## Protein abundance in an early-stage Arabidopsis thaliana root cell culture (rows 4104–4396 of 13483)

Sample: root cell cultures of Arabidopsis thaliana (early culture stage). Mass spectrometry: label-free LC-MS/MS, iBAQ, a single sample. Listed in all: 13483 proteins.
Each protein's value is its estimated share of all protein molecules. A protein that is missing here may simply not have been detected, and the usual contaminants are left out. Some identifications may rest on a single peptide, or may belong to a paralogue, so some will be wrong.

4104. GCP3 – Gamma-tubulin complex component 3 [27 ppm]
4105. SECA1 – Protein translocase subunit SECA1, chloroplastic [27 ppm]
4106. FPA – Flowering time control protein FPA [27 ppm]
4107. CPK12 – Calcium-dependent protein kinase 12 [27 ppm]
4108. DABB1 – Stress-response A/B barrel domain-containing protein DABB1 [27 ppm]
4109. AT4G30720 [27 ppm]
4110. FKBP20-2 – Peptidyl-prolyl cis-trans isomerase FKBP20-2, chloroplastic [27 ppm]
4111. RFC1 – Replication factor C subunit 1 [27 ppm]
4112. At1g71350 – At1g71350 [27 ppm]
4113. UBC22 – Ubiquitin-conjugating enzyme E2 22 [27 ppm]
4114. At3g52570 – AT3g52570/F22O6_50 [27 ppm]
4115. At3g44150 – Expp1 protein [27 ppm]
4116. AGD14 – Probable ADP-ribosylation factor GTPase-activating protein AGD14 [27 ppm]
4117. HIPL1 – HIPL1 protein [27 ppm]
4118. At4g09520 – Uncharacterized protein AT4g09520 [27 ppm]
4119. VPS53 – Vacuolar protein sorting-associated protein 53 A [27 ppm]
4120. At1g51160 – Trafficking protein particle complex subunit [27 ppm]
4121. At2g24330 – Uncharacterized protein At2g24330 [27 ppm]
4122. At1g07020 – Uncharacterized protein At1g07020 [26 ppm]
4123. ICDH – Peroxisomal isocitrate dehydrogenase [NADP] [26 ppm]
4124. PDIL2-2 – Protein disulfide-isomerase like 2-2 [26 ppm]
4125. AT4G23820 [26 ppm]
4126. At3g22220 – HAT transposon superfamily [26 ppm]
4127. ABCC4 – ABC transporter C family member 4 [26 ppm]
4128. At1g20410 – tRNA pseudouridine(55) synthase [26 ppm]
4129. At2g40090 – Putative ABC1 protein At2g40090 [26 ppm]
4130. DIR20 – Dirigent protein 20 [26 ppm]
4131. SBT1.4 – Subtilisin-like protease SBT1.4 [26 ppm]
4132. At4g26860 – Pyridoxal phosphate homeostasis protein [26 ppm]
4133. ADS2 – Delta-9 acyl-lipid desaturase 2 [26 ppm]
4134. At5g45160 – Protein ROOT HAIR DEFECTIVE 3 homolog 2 [26 ppm]
4135. At3g47120 – Zinc finger CCCH domain-containing protein 42 [26 ppm]
4136. At5g05360 – At5g05360 [26 ppm]
4137. At1g15280 – Uncharacterized protein At1g15280 [26 ppm]
4138. TK1B – Thymidine kinase b [26 ppm]
4139. XRCC4 – DNA repair protein XRCC4 [26 ppm]
4140. AT1G34220 [26 ppm]
4141. CPL2 – RNA polymerase II C-terminal domain phosphatase-like 2 [26 ppm]
4142. CERK1 – Chitin elicitor receptor kinase 1 [26 ppm]
4143. GAUT7 – Probable galacturonosyltransferase 7 [26 ppm]
4144. At1g74320 – Probable choline kinase 2 [26 ppm]
4145. VHA-E3 – V-type proton ATPase subunit E3 [26 ppm]
4146. THO6 – THO complex subunit 6 [26 ppm]
4147. GPX3 – Probable glutathione peroxidase 3, mitochondrial [26 ppm]
4148. FEY – Dehydrogenase/reductase SDR family member FEY [26 ppm]
4149. At4g22300 – Probable carboxylesterase SOBER1-like [26 ppm]
4150. WRKY23 – WRKY transcription factor 23 [26 ppm]
4151. At3g61111 – Zinc-binding ribosomal protein family protein [26 ppm]
4152. GH3.17 – Indole-3-acetic acid-amido synthetase GH3.17 [26 ppm]
4153. At5g10810 – Enhancer of rudimentary homolog [26 ppm]
4154. HDA19 – Histone deacetylase 19 [26 ppm]
4155. HMGB6 – High mobility group B protein 6 [26 ppm]
4156. HEME2 – Uroporphyrinogen decarboxylase 2, chloroplastic [26 ppm]
4157. TGD5 – Protein TRIGALACTOSYLDIACYLGLYCEROL 5, chloroplastic [26 ppm]
4158. OSB3 – Protein OSB3, chloroplastic/mitochondrial [26 ppm]
4159. At5g64030 – Probable methyltransferase PMT26 [26 ppm]
4160. UNE12 – Transcription factor UNE12 [26 ppm]
4161. At3g24530 – AAA-type ATPase family protein / ankyrin repeat family protein [26 ppm]
4162. AUG5 – AUGMIN subunit 5 [26 ppm]
4163. At1g06500 – AT1G06500 protein [26 ppm]
4164. At3g25680 – SLH domain protein [26 ppm]
4165. IDN2 – Protein INVOLVED IN DE NOVO 2 [26 ppm]
4166. AUX1 – Auxin transporter protein 1 [26 ppm]
4167. SAP2 – Zinc finger A20 and AN1 domain-containing stress-associated protein 2 [26 ppm]
4168. At1g80500 – Trafficking protein particle complex subunit 2 [26 ppm]
4169. NEDP1 – NEDD8-specific protease 1 [26 ppm]
4170. EMB2656 [26 ppm]
4171. HPAT3 – Hydroxyproline O-arabinosyltransferase 3 [26 ppm]
4172. UGT78D2 – Flavonol 3-O-glucosyltransferase [26 ppm]
4173. At1g15230 – Uncharacterized protein [26 ppm]
4174. COG3 – Conserved oligomeric Golgi complex subunit 3 [26 ppm]
4175. THO3 – THO complex subunit 3 [26 ppm]
4176. AHA11 – ATPase 11, plasma membrane-type [26 ppm]
4177. MED20A – Mediator of RNA polymerase II transcription subunit 20a [26 ppm]
4178. NPSN13 – Novel plant SNARE 13 [26 ppm]
4179. PUX11 – Plant UBX domain-containing protein 11 [26 ppm]
4180. CYSD2 – Bifunctional L-3-cyanoalanine synthase/cysteine synthase D2 [26 ppm]
4181. STIPL1 – Septin and tuftelin-interacting protein 1 homolog 1 [26 ppm]
4182. At2g10950 – BSD domain-containing protein [26 ppm]
4183. AT1G07030 [26 ppm]
4184. BRN1 – RNA-binding protein BRN1 [26 ppm]
4185. COG5 – Conserved oligomeric Golgi complex subunit 5 [26 ppm]
4186. At1g24095 – T23E23.25 [26 ppm]
4187. At1g63830 – PLAC8 family protein [26 ppm]
4188. At3g19120 – AT3g19120/MVI11_3 [26 ppm]
4189. AT3G58110 [26 ppm]
4190. HCF136 – Photosystem II stability/assembly factor HCF136, chloroplastic [26 ppm]
4191. BPG2 – GTP-binding protein BRASSINAZOLE INSENSITIVE PALE GREEN 2, chloroplastic [26 ppm]
4192. C50 – Chaperone protein dnaJ 50 [26 ppm]
4193. DCD – Bifunctional D-cysteine desulfhydrase/1-aminocyclopropane-1-carboxylate deaminase, mitochondrial [26 ppm]
4194. At5g13200 – GEM-like protein 5 [26 ppm]
4195. SYN4 – Sister chromatid cohesion 1 protein 4 [26 ppm]
4196. LRX6 – Leucine-rich repeat extensin-like protein 6 [26 ppm]
4197. CYP98A3 – Cytochrome P450 98A3 [26 ppm]
4198. CSLD3 – Cellulose synthase-like protein D3 [26 ppm]
4199. WIN2 – Probable protein phosphatase 2C 59 [26 ppm]
4200. SOUL-1 [26 ppm]
4201. GAUT9 – Probable galacturonosyltransferase 9 [26 ppm]
4202. At1g23750 – F5O8.30 protein [26 ppm]
4203. LWD1 – WD repeat-containing protein LWD1 [26 ppm]
4204. CRTISO – Prolycopene isomerase, chloroplastic [26 ppm]
4205. EXO70A1 – Exocyst complex component EXO70A1 [26 ppm]
4206. At3g19240 – Dem protein [26 ppm]
4207. HOS15 – WD40 repeat-containing protein HOS15 [26 ppm]
4208. At1g47640 – BOS complex subunit TMEM147 [26 ppm]
4209. BGAL9 – Beta-galactosidase 9 [26 ppm]
4210. ATG16 – Autophagy-related protein 16 [25 ppm]
4211. PAPS1 – Nuclear poly(A) polymerase 1 [25 ppm]
4212. TMK3 – Receptor-like kinase TMK3 [25 ppm]
4213. At4g39860 – DUF4057 domain-containing protein [25 ppm]
4214. At5g64430 – At5g64430 [25 ppm]
4215. At1g72175 – E3 ubiquitin-protein ligase RNF170-like protein (DUF 1232) [25 ppm]
4216. KIN14A – Kinesin-like protein KIN-14A [25 ppm]
4217. ELC – Protein ELC [25 ppm]
4218. IQD31 – Protein IQ-DOMAIN 31 [25 ppm]
4219. UMK2 – Probable UMP-CMP kinase 2 [25 ppm]
4220. XPB2 – General transcription and DNA repair factor IIH helicase/translocase subunit XPB2 [25 ppm]
4221. AT1G15140 [25 ppm]
4222. AT3G53320 [25 ppm]
4223. NUP107 – Nuclear pore complex protein NUP107 [25 ppm]
4224. NTL9 – Protein NTM1-like 9 [25 ppm]
4225. At3g53630 – Uncharacterized protein [25 ppm]
4226. MIP3 – Sec1 family domain-containing protein MIP3 [25 ppm]
4227. At3g28720 – (thale cress) hypothetical protein [25 ppm]
4228. At3g23900 – RNA recognition motif (RRM)-containing protein [25 ppm]
4229. SEC23A – Protein transport protein SEC23 A [25 ppm]
4230. RGGA – RGG repeats nuclear RNA binding protein A [25 ppm]
4231. PIRL3 – Plant intracellular Ras-group-related LRR protein 3 [25 ppm]
4232. ESP4 [25 ppm]
4233. At3g03130 – LisH domain-like protein [25 ppm]
4234. RBM25 – RNA-binding motif protein 25 [25 ppm]
4235. PNG1 – Peptide-N(4)-(N-acetyl-beta-glucosaminyl)asparagine amidase [25 ppm]
4236. URT1 – UTP:RNA uridylyltransferase 1 [25 ppm]
4237. At4g32960 – BRISC and BRCA1-A complex member 1 [25 ppm]
4238. APL3 – Glucose-1-phosphate adenylyltransferase large subunit 3, chloroplastic [25 ppm]
4239. SEC5A – Exocyst complex component SEC5A [25 ppm]
4240. AT5G59840 [25 ppm]
4241. ALG9 – Alpha-1,2-mannosyltransferase ALG9 [25 ppm]
4242. ASK1 – Shaggy-related protein kinase alpha [25 ppm]
4243. ABCC14 – ABC transporter C family member 14 [25 ppm]
4244. SYP71 – Syntaxin-71 [25 ppm]
4245. WAP – WPP domain-associated protein [25 ppm]
4246. COG4 – Conserved oligomeric Golgi complex subunit 4 [25 ppm]
4247. SMP2 – Pre-mRNA-splicing factor SLU7-B [25 ppm]
4248. AT4G02120 [25 ppm]
4249. At1g02370 – Pentatricopeptide repeat-containing protein At1g02370, mitochondrial [25 ppm]
4250. SMU2 – Suppressor of mec-8 and unc-52 protein homolog 2 [25 ppm]
4251. CALS12 – Callose synthase 12 [25 ppm]
4252. CPK1 – Calcium-dependent protein kinase 1 [25 ppm]
4253. APUM3 – Pumilio homolog 3 [25 ppm]
4254. At2g05790 – glucan endo-1,3-beta-D-glucosidase [25 ppm]
4255. UGE2 – UDP-glucose 4-epimerase 2 [25 ppm]
4256. PAP10 – Purple acid phosphatase 10 [25 ppm]
4257. At2g28680 – Cupin type-1 domain-containing protein [25 ppm]
4258. STKL1 – Transcription factor STKL1 [25 ppm]
4259. B3GALT12 – Probable beta-1,3-galactosyltransferase 12 [25 ppm]
4260. At4g18593 – Probable inactive dual specificity protein phosphatase-like At4g18593 [25 ppm]
4261. ARF8 – Auxin response factor 8 [25 ppm]
4262. At3g54440 – beta-galactosidase [25 ppm]
4263. RPS25D – Small ribosomal subunit protein eS25x [25 ppm]
4264. At3g12640 – RNA binding (RRM/RBD/RNP motifs) family protein [25 ppm]
4265. At5g22020 – At5g22020 [25 ppm]
4266. MED18 – Mediator of RNA polymerase II transcription subunit 18 [25 ppm]
4267. KIN14C – Kinesin-like protein KIN-14C [25 ppm]
4268. PER31 – Peroxidase 31 [25 ppm]
4269. GATA25 – GATA transcription factor 25 [25 ppm]
4270. At1g26690 – Transmembrane emp24 domain-containing protein p24delta9 [25 ppm]
4271. At2g39630 – Nucleotide-diphospho-sugar transferases superfamily protein [25 ppm]
4272. TAF15B – Transcription initiation factor TFIID subunit 15b [25 ppm]
4273. At4g33740 – Myb-like protein X [25 ppm]
4274. At1g45150 – Alpha-1,6-mannosyl-glycoprotein 2-beta-N-acetylglucosaminyltransferase [25 ppm]
4275. At5g52580 – TBC1 domain family member 15 [25 ppm]
4276. At1g27435 – Uncharacterized protein [25 ppm]
4277. RH46 – DEAD-box ATP-dependent RNA helicase 46 [25 ppm]
4278. NAPRT1 – Nicotinate phosphoribosyltransferase 1 [25 ppm]
4279. At3g25120 – At2g45250 [25 ppm]
4280. PUB4 – U-box domain-containing protein 4 [25 ppm]
4281. RPT4B – 26S proteasome regulatory subunit S10B homolog B [25 ppm]
4282. At4g23420 – NAD(P)-binding Rossmann-fold superfamily protein [25 ppm]
4283. rpl22 – Large ribosomal subunit protein uL22c [25 ppm]
4284. PAP12 – Fe(3+)-Zn(2+) purple acid phosphatase 12 [25 ppm]
4285. ERG – GTP-binding protein ERG [25 ppm]
4286. XYLA – Xylose isomerase [25 ppm]
4287. SOT18 – Cytosolic sulfotransferase 18 [25 ppm]
4288. At3g53940 – (thale cress) hypothetical protein [25 ppm]
4289. CID12 – Polyadenylate-binding protein-interacting protein 12 [25 ppm]
4290. KAKU4 – Protein KAKU4 [25 ppm]
4291. PCO3 – Plant cysteine oxidase 3 [25 ppm]
4292. NUP88 – Nuclear pore complex protein NUP88 [25 ppm]
4293. RH48 – Probable DEAD-box ATP-dependent RNA helicase 48 [25 ppm]
4294. At2g20690 – Riboflavin synthase [25 ppm]
4295. PDF1B – Peptide deformylase 1B, chloroplastic/mitochondrial [25 ppm]
4296. LST8-1 – Target of rapamycin complex subunit LST8-1 [25 ppm]
4297. VHA-a1 – V-type proton ATPase subunit a1 [25 ppm]
4298. GRXC5 – Glutaredoxin-C5, chloroplastic [25 ppm]
4299. CURT1D – Protein CURVATURE THYLAKOID 1D, chloroplastic [25 ppm]
4300. At2g30695 – peptidylprolyl isomerase [25 ppm]
4301. At5g06290 – 2-Cys peroxiredoxin BAS1-like, chloroplastic [25 ppm]
4302. PRA1D – PRA1 family protein D [25 ppm]
4303. FIE – Polycomb group protein FERTILIZATION-INDEPENDENT ENDOSPERM [25 ppm]
4304. TON2 – Probable serine/threonine-protein phosphatase 2A regulatory subunit B'' subunit TON2 [25 ppm]
4305. FAD6 – Omega-6 fatty acid desaturase, chloroplastic [25 ppm]
4306. BSH – Chromatin structure-remodeling complex protein BSH [25 ppm]
4307. AUG4 – AUGMIN subunit 4 [25 ppm]
4308. At5g24490 – 30S ribosomal protein [25 ppm]
4309. MORF3 – Multiple organellar RNA editing factor 3, mitochondrial [25 ppm]
4310. MS3 – 5-methyltetrahydropteroyltriglutamate--homocysteine methyltransferase 3, chloroplastic [25 ppm]
4311. At1g08940 – Phosphoglycerate mutase-like protein AT74H [25 ppm]
4312. ILP1 – Transcriptional repressor ILP1 [25 ppm]
4313. emb1974 [24 ppm]
4314. BGAL10 – Beta-galactosidase 10 [24 ppm]
4315. At3g56210 – ARM repeat superfamily protein [24 ppm]
4316. At5g12190 – Splicing factor 3B subunit 6-like protein [24 ppm]
4317. ZFN2 – Zinc finger CCCH domain-containing protein 26 [24 ppm]
4318. AT1G62110 [24 ppm]
4319. BETAC-AD – Beta-adaptin-like protein C [24 ppm]
4320. At2g33630 – 3-beta hydroxysteroid dehydrogenase/isomerase domain-containing protein [24 ppm]
4321. At1g06790 – DNA-directed RNA polymerase subunit [24 ppm]
4322. COQ5 – 2-methoxy-6-polyprenyl-1,4-benzoquinol methylase, mitochondrial [24 ppm]
4323. EPSIN2 – Clathrin interactor EPSIN 2 [24 ppm]
4324. DGK7 – Diacylglycerol kinase 7 [24 ppm]
4325. WDL4 – Protein WVD2-like 4 [24 ppm]
4326. TRX9 – Thioredoxin H9 [24 ppm]
4327. At2g39440 – Ribonuclease H2 subunit C-like protein [24 ppm]
4328. At3g62460 – NYN domain-containing protein [24 ppm]
4329. LBD16 – LOB domain-containing protein 16 [24 ppm]
4330. SIP1-1 – Aquaporin SIP1-1 [24 ppm]
4331. LON2 – Lon protease homolog 2, peroxisomal [24 ppm]
4332. MLP31 – MLP-like protein 31 [24 ppm]
4333. GASA14 – Gibberellin-regulated protein 14 [24 ppm]
4334. SDH7A – Succinate dehydrogenase subunit 7A, mitochondrial [24 ppm]
4335. CM1 – Chorismate mutase 1, chloroplastic [24 ppm]
4336. OVA2 – Isoleucine--tRNA ligase, chloroplastic/mitochondrial [24 ppm]
4337. At1g15370 – Coatomer subunit zeta [24 ppm]
4338. CYTC-2 – Cytochrome c-2 [24 ppm]
4339. AT1G07705 [24 ppm]
4340. APE1 [24 ppm]
4341. GAUT13 – Probable galacturonosyltransferase 13 [24 ppm]
4342. XI-1 – Myosin-5 [24 ppm]
4343. APY6 – Probable apyrase 6 [24 ppm]
4344. SSP5 [24 ppm]
4345. RUK – Serine/threonine-protein kinase RUNKEL [24 ppm]
4346. RPL18 – Large ribosomal subunit protein uL18c [24 ppm]
4347. VIP2 – Inositol hexakisphosphate and diphosphoinositol-pentakisphosphate kinase VIP2 [24 ppm]
4348. KIN11 – SNF1-related protein kinase catalytic subunit alpha KIN11 [24 ppm]
4349. MSH1 – DNA mismatch repair protein MSH1, mitochondrial [24 ppm]
4350. At1g16700 – NADH dehydrogenase [ubiquinone] iron-sulfur protein 8-B, mitochondrial [24 ppm]
4351. PRDA1 – Protein PEP-RELATED DEVELOPMENT ARRESTED 1, chloroplastic [24 ppm]
4352. PAPS4 – Nuclear poly(A) polymerase 4 [24 ppm]
4353. NEDD1 – Protein NEDD1 [24 ppm]
4354. PAT24 – Protein S-acyltransferase 24 [24 ppm]
4355. At1g14890 – Plant invertase/pectin methylesterase inhibitor superfamily protein [24 ppm]
4356. At1g18270 – Ketose-bisphosphate aldolase class-II family protein [24 ppm]
4357. PATROL1 – Protein unc-13 homolog [24 ppm]
4358. HDA9 – Histone deacetylase 9 [24 ppm]
4359. HRD3A – ERAD-associated E3 ubiquitin-protein ligase component HRD3A [24 ppm]
4360. CKL2 – Casein kinase 1-like protein 2 [24 ppm]
4361. At3g02320 – tRNA (guanine(26)-N(2))-dimethyltransferase 2 [24 ppm]
4362. IQD29 – Protein IQ-DOMAIN 29 [24 ppm]
4363. BHLH140 – Transcription factor bHLH140 [24 ppm]
4364. LD – Homeobox protein LUMINIDEPENDENS [24 ppm]
4365. ITPK3 – Inositol-tetrakisphosphate 1-kinase 3 [24 ppm]
4366. SMG7 – Nonsense-mediated mRNA decay factor SMG7 [24 ppm]
4367. At3g04560 – F7O18.3 protein [24 ppm]
4368. At1g14450 – NADH dehydrogenase [ubiquinone] 1 beta subcomplex subunit 3-B [24 ppm]
4369. KU80 – ATP-dependent DNA helicase 2 subunit KU80 [24 ppm]
4370. At5g67220 – tRNA-dihydrouridine(16/17) synthase [NAD(P)(+)] [24 ppm]
4371. At5g64816 – Uncharacterized protein At5g64816 [24 ppm]
4372. At5g58330 – Malate dehydrogenase [NADP], chloroplastic [24 ppm]
4373. AUG6 – AUGMIN subunit 6 [24 ppm]
4374. At2g01640 – Expressed protein [24 ppm]
4375. At4g15420 – Ubiquitin fusion degradation UFD1 family protein [24 ppm]
4376. UXS6 – UDP-glucuronic acid decarboxylase 6 [24 ppm]
4377. SEC1B – Protein transport Sec1b [24 ppm]
4378. POLA – DNA polymerase alpha catalytic subunit [24 ppm]
4379. UBC35 – Ubiquitin-conjugating enzyme E2 35 [24 ppm]
4380. WNK11 – Probable serine/threonine-protein kinase WNK11 [24 ppm]
4381. At3g53390 – Transducin/WD40 repeat-like superfamily protein [24 ppm]
4382. PEX11D – Peroxisomal membrane protein 11D [24 ppm]
4383. GAMMACAL2 – Gamma carbonic anhydrase-like 2, mitochondrial [24 ppm]
4384. At3g18510 – Uncharacterized protein [24 ppm]
4385. RABG3E – Ras-related protein RABG3e [24 ppm]
4386. At3g21300 – Uncharacterized protein At3g21300 [24 ppm]
4387. At1g76470 – NAD(P)-binding Rossmann-fold superfamily protein [24 ppm]
4388. PHOX4 – Protein PHOX4 [24 ppm]
4389. At5g47570 – NADH dehydrogenase [ubiquinone] 1 beta subcomplex subunit 8, mitochondrial [24 ppm]
4390. NDT2 – Nicotinamide adenine dinucleotide transporter 2, mitochondrial [24 ppm]
4391. FIP2 – FH protein interacting protein FIP2 [24 ppm]
4392. At2g24970 – Protein FAM33A [24 ppm]
4393. At2g44710 – RNA-binding (RRM/RBD/RNP motifs) family protein [24 ppm]
4394. HSCB – Iron-sulfur cluster co-chaperone protein HscB homolog [24 ppm]
4395. At5g17190 – Endoplasmic reticulum transmembrane protein [24 ppm]
4396. At3g28670 – At3g28670 [24 ppm]